## Ile-Leu

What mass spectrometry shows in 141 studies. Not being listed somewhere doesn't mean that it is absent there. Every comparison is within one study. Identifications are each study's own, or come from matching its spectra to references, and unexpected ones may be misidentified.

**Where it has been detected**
- feces (Mus musculus) [18 studies]
- feces (Homo sapiens) [11 studies]
- colon contents (Mus musculus) [7 studies]
- liver (Mus musculus) [5 studies]
- cecal contents (Mus musculus) [4 studies]
- leaf (Arabidopsis thaliana) [3 studies]
- intestinal contents (Mus musculus) [3 studies]
- feces (Rattus norvegicus) [3 studies]
- leaf (Arabidopsis thaliana with Pseudomonas syringae) [2 studies]
- rumen fluid (Bos taurus) [2 studies]
- cecal contents (Gallus gallus) [2 studies]
- saliva (Homo sapiens) [2 studies]
- blood plasma (Homo sapiens) [2 studies]
- blood serum (Homo sapiens) [2 studies]
- tumor-associated macrophages (Mus musculus) [2 studies]
- intestinal contents (Acrossocheilus fasciatus) [1 study]
- salivary gland (Aedes aegypti) [1 study]
- cultured cells (Alexandrium pacificum) [1 study]
- feces (Andrias davidianus) [1 study]
- hindgut (Apis mellifera) [1 study]
- abdomen (Apis mellifera) [1 study]
- liver (Aquarana catesbeiana) [1 study]
- leaf (Arabidopsis thaliana with Botrytis cinerea) [1 study]
- leaf (Arachis hypogaea) [1 study]
- fruiting body (Auricularia heimuer) [1 study]
- coelomic fluid (Azumapecten farreri) [1 study]
- cultured cells (Bacillus siamensis) [1 study]
- midgut (Bombyx mori) [1 study]
- blood plasma (Bos taurus) [1 study]
- jejunal contents (Bos taurus) [1 study]
- feces (Bos taurus) [1 study]
- skeletal muscle (Capra hircus) [1 study]
- seed (Chenopodium album) [1 study]
- seed (Chenopodium formosanum) [1 study]
- seed (Chenopodium quinoa) [1 study]
- pistil (Clematis) [1 study]
- intestine (Ctenopharyngodon idella) [1 study]
- intestinal contents (Cyprinus carpio) [1 study]
- mycelium (Diaporthe nobilis with Bacillus velezensis) [1 study]
- tuber (Dioscorea polystachya) [1 study]
- bulbil (Dioscorea polystachya) [1 study]
- gut (Eisenia fetida) [1 study]
- liver (Eleutheronema tetradactylum) [1 study]
- cultured cells (Enterococcus faecalis) [1 study]
- cecum (Gallus gallus) [1 study]
- jejunal contents (Gallus gallus) [1 study]
- subcutaneous adipose tissue (Gallus gallus domesticus) [1 study]
- leaf (Glycine max) [1 study]
- root (Glycine max) [1 study]
- seed (Glycine max) [1 study]
- stem (Glycine max) [1 study]
- cultured cells (Hannaella zeae) [1 study]
- HONE-1 cells (Homo sapiens) [1 study]
- myometrium (Homo sapiens) [1 study]
- colorectal tumor (Homo sapiens) [1 study]
- HepG2 cells (Homo sapiens) [1 study]
- HEK293 cells (Homo sapiens) [1 study]
- colon (Homo sapiens) [1 study]
- thrombus (Homo sapiens) [1 study]
- skin fibroblasts (Homo sapiens) [1 study]
- tear fluid (Homo sapiens) [1 study]
- gastric cancer cell lines (Homo sapiens) [1 study]
- cultured cells (Klebsiella pneumoniae) [1 study]
- feces (Mus musculus with Romboutsia ilealis) [1 study]
- heart (Mus musculus) [1 study]
- hippocampus (Mus musculus) [1 study]
- blood serum (Mus musculus) [1 study]
- colon (Mus musculus) [1 study]
- intestinal contents (Mus musculus with Escherichia coli) [1 study]
- NIH-3T3 cells (Mus musculus) [1 study]
- cultured cells (Nostoc sp.) [1 study]
- rumen fluid (Ovis aries) [1 study]
- colonic contents (Ovis aries) [1 study]
- feces (Ovis aries) [1 study]
- cultured cells (Pasteurella multocida) [1 study]
- mycelium (Penicillium italicum) [1 study]
- hemolymph (Plagiodera versicolora) [1 study]
- leaf (Populus deltoides) [1 study]
- phloem (Populus deltoides) [1 study]
- cultured cells (Pseudomonas protegens) [1 study]
- cecal contents (Rattus norvegicus) [1 study]
- blood serum (Rattus norvegicus) [1 study]
- liver (Silurus meridionalis) [1 study]
- fruit (Solanum lycopersicum) [1 study]
- leaf (Solanum tuberosum) [1 study]
- leaf (Solanum tuberosum with Phytophthora infestans) [1 study]
- cultured cells (Streptomyces virginiae) [1 study]
- feces (Sus scrofa) [1 study]
- endometrium (Sus scrofa) [1 study]
- jejunum (Sus scrofa) [1 study]
- longissimus dorsi muscle (Sus scrofa) [1 study]
- cane (Vitis vinifera) [1 study]
- agricultural soil (microbial community) [1 study]
- stinky tofu brine (microbial community with Glycine max) [1 study]

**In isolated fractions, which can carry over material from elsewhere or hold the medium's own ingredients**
- cultured cells, culture medium (Akkermansia muciniphila) [1 study]
- cell suspension culture, soluble fraction (Arabidopsis thaliana) [1 study]
- cultured cells, culture medium (Enterococcus faecium) [1 study]
- Caco-2 cells, culture medium (Homo sapiens) [1 study]
- cultured cells, culture medium (Lacticaseibacillus rhamnosus) [1 study]
- cultured cells, culture medium (Saccharomyces cerevisiae) [1 study]
- synthetic bacterial community culture, culture medium (microbial community) [1 study]

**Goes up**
- DSS-induced colitis vs healthy control, in cecal contents of C57 mice: 1.6-fold (n=8)
- LPS+OVA airway inflammation vs PBS control, females, in caecal contents of juvenile BALB/c mice: 2.5-fold (n=5)
- uric acid (6400 µmol/L, 48 h) vs MRS medium alone, in conditioned MRS medium of Lacticaseibacillus rhamnosus M2b cultures: 2.1-fold (n=6)
- algU mutant vs wild type, both under 400 mM NaCl hyperosmotic stress, in Pseudomonas protegens cells grown in NB medium with 400 mM NaCl to early log phase: 1.7-fold (n=6)
- P. syringae DC3000 vs mock (72 h), med16 mutant, in leaves of 5-week-old Arabidopsis thaliana plants (Col-0 background): 2.9-fold (n=4)
- P. syringae DC3000 vs mock (72 h), cdk8 mutant, in leaves of 5-week-old Arabidopsis thaliana plants (Col-0 background): 1.9-fold (n=4)
- med16 mutant vs wild type, both 72 h after P. syringae infection, in leaves of 5-week-old Arabidopsis thaliana plants (Col-0 background): 2.8-fold (n=4)
- med18 mutant vs wild type, both 72 h after P. syringae infection, in leaves of 5-week-old Arabidopsis thaliana plants (Col-0 background): 1.6-fold (n=4)
- cdk8 mutant vs wild type, both 72 h after P. syringae infection, in leaves of 5-week-old Arabidopsis thaliana plants (Col-0 background): 1.6-fold (n=4)
- 15 days vs 0 days of fermentation, in Changsha stinky tofu fermentation brine: 7.3-fold (n=6)
- 30 days vs 0 days of fermentation, in Changsha stinky tofu fermentation brine: 4.4-fold (n=6)
- 45 days vs 0 days of fermentation, in Changsha stinky tofu fermentation brine: 30-fold (n=6)
- 60 days vs 0 days of fermentation, in Changsha stinky tofu fermentation brine: 18-fold (n=6)

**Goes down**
- confrontation culture with fungal pathogen vs KH13 grown alone, in mycelium of Streptomyces strain KH13 (Streptomyces virginiae) scraped from CPDA plates: 7.3-fold (n=3)
- post-cholecystectomy diarrhea vs healthy, in human stool: 2.9-fold (n=17)
- P. infestans 96 hpi vs before inoculation, susceptible cultivar Favorita, in leaves of potato (Solanum tuberosum) plantlets: 20-fold (n=6)
- 150 vs 90 days after planting, in tubers of 'Tiegun' yam (Dioscorea polystachya): 1.9-fold (n=6)
- 180 vs 90 days after planting, in tubers of 'Tiegun' yam (Dioscorea polystachya): 2.9-fold (n=6)